Title: Metabolites in hearts of control (Zeb1 floxed) mice, HILIC negative-mode LC-MS/MS

Whole hearts from Zeb1 fl/fl mice were frozen and extracted in aqueous methanol. Polar metabolites were then measured by targeted HILIC LC-MS/MS in negative ion mode. These mice carry the floxed Zeb1 gene without Cre, so they act as littermate controls for a cardiomyocyte-specific Zeb1 knockout.

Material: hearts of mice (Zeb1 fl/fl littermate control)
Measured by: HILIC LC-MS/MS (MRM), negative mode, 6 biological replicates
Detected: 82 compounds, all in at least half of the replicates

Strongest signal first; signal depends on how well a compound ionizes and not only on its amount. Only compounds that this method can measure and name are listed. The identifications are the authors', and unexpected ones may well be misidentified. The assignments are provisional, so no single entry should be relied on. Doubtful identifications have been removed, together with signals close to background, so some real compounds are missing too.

Creatine; Fructose 6-phosphate; Xanthine; Malic acid; LPE 18:0; Glucose 1-phosphate; Uridine; Glutamine; ADP; Citrulline; Adenine; Phosphoethanolamine; LPE 16:0; Alanine; Allantoin; Taurine; Adenylosuccinic acid; Hypoxanthine; 2-Oxoglutaric acid; Fumaric acid; Hypotaurine; FA 16:1.
Fructose 1,6-bisphosphate; Adenosine; p-Cresol sulfate; N-Acetylneuraminic acid; Glycerol 3-phosphate; UDP-glucose; 3-Phosphoglyceric acid; Serine; Docosahexaenoic acid; UMP; Lactic acid; Inosine; Aconitic acid; UDP-galactose; Pseudouridine; UDP; Succinic acid; 2'-Deoxyinosine; Phosphoenolpyruvic acid; CDP-ethanolamine; Orotic acid; FA 20:3.
Cysteine; Creatinine; Docosapentaenoic acid; Tryptophan; 3-Ureidopropionic acid; Glycine; Pyridoxal; Tyrosine; dCMP; 3-Hydroxyisovaleric acid; 1-Methylguanosine; trans-4-Hydroxyproline; Ascorbic acid; Phosphocreatine; 2-Hydroxy-3-methylbutyric acid; GDP; Glucuronic acid; N6-Acetyllysine; ATP; Deoxyuridine; Deoxycytidine; UDP-glucuronic acid.
3-Methyl-2-oxobutanoic acid; 3-Methylhistidine; Gly-Pro; Pyroglutamic acid; Thymidine; gamma-Glu-Ala; PC 16:0_22:6; Ribose; Carbamoylaspartic acid; Phosphatidylserine; Guanidoacetic acid; Taurocholic acid; gamma-Glu-Cys; Cystathionine; Guanine; PC 16:0_20:4.

Creatine heads the list, followed by fructose 6-phosphate, xanthine and malic acid, a mix typical of energy-handling muscle tissue. ATP ranks far below ADP, while the purine breakdown products xanthine and hypoxanthine rank high, which can reflect nucleotide breakdown during tissue collection. Signal in MRM depends on how well each compound ionizes, so ranks between different compounds are only approximate.